PC O-36:0

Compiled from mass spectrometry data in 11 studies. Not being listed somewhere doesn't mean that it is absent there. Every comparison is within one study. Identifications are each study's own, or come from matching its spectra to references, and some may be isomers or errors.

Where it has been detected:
blood serum (Homo sapiens): 2 studies
colorectal tumor (Homo sapiens): 1 study
esophageal squamous cell carcinoma cells (Homo sapiens): 1 study
blood plasma (Homo sapiens): 1 study
blood plasma (Macaca fascicularis with Plasmodium knowlesi): 1 study
bone marrow plasma (Macaca fascicularis with Plasmodium knowlesi): 1 study
blood plasma (Macaca mulatta with Plasmodium knowlesi): 1 study
gastrocnemius muscle (Mus musculus): 1 study
heart (Mus musculus): 1 study
colon contents (Mus musculus): 1 study
colon contents (Mus musculus with Trichinella spiralis): 1 study
blood plasma (Rattus norvegicus): 1 study

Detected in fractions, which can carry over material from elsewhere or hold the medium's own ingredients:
bone marrow, blood plasma (Macaca mulatta with Plasmodium knowlesi): 1 study